## Anionic metabolites detected in mouse blood plasma by CE-TOFMS

Plasma was drawn from the vena cava of adult mice, both wild-type and heterozygous for a frameshift in Kmt2c, an autism-associated gene encoding a lysine methyltransferase that modifies histones at enhancers. Small charged metabolites were profiled by capillary electrophoresis coupled to time-of-flight mass spectrometry in anion mode, which captures organic acids, sugar phosphates and nucleotides. The list names what was found across both genotypes together.

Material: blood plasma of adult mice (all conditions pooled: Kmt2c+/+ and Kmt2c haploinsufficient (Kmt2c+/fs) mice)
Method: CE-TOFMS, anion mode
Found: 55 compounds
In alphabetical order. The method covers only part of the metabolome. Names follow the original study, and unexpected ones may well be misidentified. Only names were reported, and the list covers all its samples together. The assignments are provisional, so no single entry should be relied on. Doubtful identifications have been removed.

2-Hydroxybutyric acid
2-Hydroxyisocaproic acid
2-Methylbutyric acid
2-Oxo-4-methylthiobutanoic acid
2-Oxoglutaric acid
3-Hydroxybutyric acid
3-Methyl-2-oxobutanoic acid
3-Phosphoglyceric acid
4-Hydroxyphenylacetic acid
4-Hydroxyphenylpyruvic acid
4-Pyridoxic acid
5-Hydroxyindoleacetic acid
Acetylglycine
ADP
AMP
Azelaic acid
Butyric acid
Capric acid
Caproic acid
Citric acid
CMP
Desaminotyrosine
Fructose 6-phosphate
Fumaric acid
Gluconic acid
Glucose 6-phosphate
Glucuronic acid
Glyceric acid
Glycerol 3-phosphate
GMP
Hydrocinnamic acid
Hydroxyphenyllactic acid
IMP
Indole-3-acetic acid
Isethionic acid
Ketoleucine
Kynurenic acid
Lactic acid
Lauric acid
Malic acid
N-Acetylalanine
N-Acetylaspartic acid
N-Acetylglutamic acid
N-Acetylneuraminic acid
N-Glycolylneuraminic acid
Pantothenic acid
Phenyllactic acid
Propionic acid
Pyroglutamic acid
Pyruvic acid
Succinic acid
Threonic acid
UMP
Uric acid
Xanthurenic acid

Central carbon intermediates such as lactic, pyruvic, citric, malic, succinic and fumaric acids sit alongside ketone bodies (3-hydroxybutyric acid) and branched-chain keto acids from leucine and valine breakdown. Several entries, including desaminotyrosine, hydrocinnamic acid, 4-hydroxyphenylacetic acid and short-chain fatty acids like butyric and propionic acid, are typically products of gut bacteria that reach the blood.